## Polar metabolites in unstimulated mouse RAW 264.7 macrophages

RAW 264.7 is a mouse macrophage-like cell line widely used to study innate immune activation. These cells were grown in DMEM with fetal calf serum and then kept in fresh medium for 24 hours without stimulation. Water-soluble metabolites were extracted from washed cell pellets, derivatized with trimethylsilyl groups and measured by gas chromatography-mass spectrometry.

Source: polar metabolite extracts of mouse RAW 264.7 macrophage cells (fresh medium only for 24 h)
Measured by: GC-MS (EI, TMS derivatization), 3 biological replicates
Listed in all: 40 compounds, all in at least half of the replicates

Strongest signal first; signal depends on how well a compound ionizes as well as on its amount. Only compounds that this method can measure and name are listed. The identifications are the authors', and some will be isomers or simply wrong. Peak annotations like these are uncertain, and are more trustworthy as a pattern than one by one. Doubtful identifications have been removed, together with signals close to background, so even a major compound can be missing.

GMP
Glycine
AMP
Glutamic acid
beta-Alanine
Spermidine
Creatinine
Aspartic acid
Alanine
Putrescine
Threonine
Spermine
Hypotaurine
Inosine
Ribose 5-phosphate
Lysine
Xanthine
Cysteine
Adenosine
UMP
Malic acid
Fumaric acid
Tyrosine
Ornithine
Serine
Pantothenic acid
2-Oxoglutaric acid
Valine
Stearic acid
Leucine
Palmitic acid
Pyruvic acid
Guanosine
3-Phosphoglyceric acid
Citric acid
Cys-Gly
Fructose
5'-Methylthioadenosine
Sorbitol
Hypoxanthine

Nucleotide monophosphates (GMP, AMP) and small amino acids such as glycine, glutamate and beta-alanine lead the list. The polyamines spermidine, spermine and putrescine, together with their precursor ornithine, are also readily detected. Electron-ionization response differs from compound to compound, so ranks between different metabolites are only approximate.